**N-Acetylglucosamine phosphate**

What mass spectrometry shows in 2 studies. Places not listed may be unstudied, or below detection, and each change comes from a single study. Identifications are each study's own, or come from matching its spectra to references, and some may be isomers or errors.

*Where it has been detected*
- cultured cells (Escherichia coli)  1 study
- brain organoids (Homo sapiens)  1 study

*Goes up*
- galactose vs glucose as carbon source — Escherichia coli K-12 cells grown in shake flasks — 19× (n=3)

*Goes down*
- glycerol vs glucose as carbon source — Escherichia coli K-12 cells grown in shake flasks — 1.8× (n=3)
- stationary phase (1 d) vs exponential phase, on glucose — Escherichia coli K-12 cells grown in shake flasks — 4.8× (n=3)
- stationary phase (3 d) vs exponential phase, on glucose — Escherichia coli K-12 cells grown in shake flasks — 3.3× (n=3)